**Positive-mode metabolite profiles of mouse bone marrow-derived macrophages exposed to LPS, immune complexes or both**

Mouse bone marrow-derived macrophages were left untreated or exposed to bacterial lipopolysaccharide (LPS), to ovalbumin–IgG immune complexes, or to both. LPS triggers TLR4-driven inflammatory activation, including nitric oxide synthase, which makes citrulline from arginine. Immune complexes act through Fcγ receptors. Polar metabolites were measured by HILIC LC-MS in positive ion mode.

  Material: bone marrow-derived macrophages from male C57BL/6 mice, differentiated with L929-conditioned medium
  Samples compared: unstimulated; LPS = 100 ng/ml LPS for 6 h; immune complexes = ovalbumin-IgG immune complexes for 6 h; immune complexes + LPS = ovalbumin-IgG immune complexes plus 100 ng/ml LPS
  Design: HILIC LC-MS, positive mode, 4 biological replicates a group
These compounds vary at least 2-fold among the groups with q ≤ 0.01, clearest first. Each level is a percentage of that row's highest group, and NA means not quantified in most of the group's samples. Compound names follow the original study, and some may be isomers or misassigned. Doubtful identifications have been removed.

5'-Methylthioadenosine: unstimulated = 3, LPS = 3, immune complexes = 4, immune complexes + LPS = 100; Argininosuccinic acid: unstimulated = 25, LPS = 97, immune complexes = 63, immune complexes + LPS = 100; Citrulline: unstimulated = 30, LPS = 96, immune complexes = 31, immune complexes + LPS = 100; Guanine: unstimulated = 24, LPS = 41, immune complexes = 100, immune complexes + LPS = 63; CAR 16:1: unstimulated = 14, LPS = 91, immune complexes = 100, immune complexes + LPS = 71; S-Lactoylglutathione: unstimulated = 16, LPS = 100, immune complexes = 45, immune complexes + LPS = 75; CAR 4:0: unstimulated = 39, LPS = 100, immune complexes = 91, immune complexes + LPS = 88; UDP: unstimulated = 37, LPS = 100, immune complexes = 83, immune complexes + LPS = 85; CAR 14:0: unstimulated = 26, LPS = 100, immune complexes = 97, immune complexes + LPS = 60; N6,N6,N6-Trimethyllysine: unstimulated = 100, LPS = 64, immune complexes = 46, immune complexes + LPS = 69; gamma-Glu-Cys: unstimulated = 40, LPS = 72, immune complexes = 75, immune complexes + LPS = 100; Deoxycytidine: unstimulated = 100, LPS = 60, immune complexes = 49, immune complexes + LPS = 58.

Citrulline is high only in the two groups given LPS, while argininosuccinate rises most in the two groups given LPS and less with immune complexes alone. 5'-Methylthioadenosine stands out as elevated only when immune complexes and LPS are combined. Several acylcarnitines and S-lactoylglutathione, a product of the glyoxalase pathway, are higher in all stimulated groups than in untreated cells.